**Metabolites in rumen fluid of sheep under moderate grazing with supplementary feeding (HILIC, positive mode)**

Sheep were grazed at moderate intensity with supplementary feeding. Rumen fluid was collected from the ventral sac, filtered and snap-frozen, then profiled by untargeted hydrophilic-interaction LC-MS in positive ion mode. The rumen holds a mixture of ingested plant material, saliva and a microbial community that breaks down forage.

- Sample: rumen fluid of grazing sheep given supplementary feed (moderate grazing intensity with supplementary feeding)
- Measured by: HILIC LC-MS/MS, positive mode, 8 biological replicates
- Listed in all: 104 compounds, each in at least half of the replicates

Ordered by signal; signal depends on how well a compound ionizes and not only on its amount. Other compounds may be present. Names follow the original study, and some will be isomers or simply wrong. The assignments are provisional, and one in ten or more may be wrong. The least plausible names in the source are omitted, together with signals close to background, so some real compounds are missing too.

rank	molecule	found in
1	Pyropheophorbide a	8/8
2	Adenosine	8/8
3	PC 18:0_18:2	8/8
4	PE 34:2	8/8
5	Adenine	8/8
6	PC 36:3	8/8
7	Hypoxanthine	8/8
8	Choline	8/8
9	Pipecolic acid	8/8
10	PE P-16:0/18:1	8/8
11	PE 18:0_18:2	8/8
12	LPC 18:1	8/8
13	LPC 18:2	8/8
14	PC 16:0_16:1	8/8
15	PE 16:0_16:0	8/8
16	PC 18:1_18:3	8/8
17	Inosine	8/8
18	Pheophorbide A	8/8
19	LPE 18:1	8/8
20	LPC 18:0	8/8
21	Arginine	8/8
22	5'-Methylthioadenosine	8/8
23	Creatine	8/8
24	LPC 15:0	8/8
25	PE 18:2_18:2	8/8
26	Betaine	8/8
27	AMP	8/8
28	Phosphocholine	8/8
29	Lysine	8/8
30	Isoleucine	8/8
31	Stachydrine	8/8
32	Histamine	8/8
33	Histidine	8/8
34	Carnitine	8/8
35	Deoxyadenosine	8/8
36	Phe-Ala	8/8
37	Phenylalanine	8/8
38	LPC 14:0	8/8
39	Ala-Pro	8/8
40	Urocanic acid	8/8
41	Creatinine	8/8
42	gamma-Linolenic acid	8/8
43	Cytosine	8/8
44	Glycerophosphocholine	8/8
45	CAR 2:0	8/8
46	Guanine	8/8
47	Pyridoxine	8/8
48	Nicotinamide	8/8
49	Pantothenic acid	8/8
50	Glutamic acid	8/8
51	N-Acetylputrescine	8/8
52	2-Aminobutyric acid	8/8
53	Tryptamine	8/8
54	LPC 16:1	8/8
55	Guanosine	8/8
56	N6-Acetyllysine	8/8
57	Phenylacetylglycine	8/8
58	Putrescine	8/8
59	Pro-Leu	8/8
60	Val-Pro	8/8
61	Val-Gly	8/8
62	SM 34:1;O2	8/8
63	Methionine	8/8
64	Trimethylamine N-oxide	8/8
65	LPE 16:1	8/8
66	Citrulline	8/8
67	Pro-Ala	8/8
68	N-Acetylcadaverine	8/8
69	Leu-Ile	8/8
70	N-Acetylarginine	8/8
71	Thiamine	8/8
72	1-Methylguanine	8/8
73	Pro-Pro	8/8
74	Riboflavin	8/8
75	Aspartic acid	8/8
76	Dihydrothymine	8/8
77	Cytidine	8/8
78	Phenylpropionylglycine	8/8
79	Val-Phe	8/8
80	CAR 3:0	8/8
81	Spermine	8/8
82	CAR 4:0	8/8
83	Phe-Gly	8/8
84	Tyr-Ile	8/8
85	Val-Ala	8/8
86	Pro-Thr	8/8
87	Pro-Phe	8/8
88	Tyr-Phe	8/8
89	Val-Val	8/8
90	Pro-Ser	8/8
91	Thr-Leu	8/8
92	Met-Pro	8/8
93	Ala-Ala	8/8
94	Val-Tyr	8/8
95	Xanthurenic acid	7/8
96	Phe-Thr	8/8
97	Pro-Asp	8/8
98	Ser-Phe	8/8
99	Phe-Phe	8/8
100	Uridine	8/8
101	Val-Ser	8/8
102	Ser-Arg	8/8
103	Met-Phe	8/8
104	Trp-Phe	6/8

The strongest signal is pyropheophorbide a, and pheophorbide a is also detected. Both are breakdown products of chlorophyll from grazed forage. Purines such as adenosine, adenine, hypoxanthine and inosine rank high, consistent with nucleic acid turnover by rumen microbes, and phosphatidylcholines, phosphatidylethanolamines and their lyso forms are also prominent.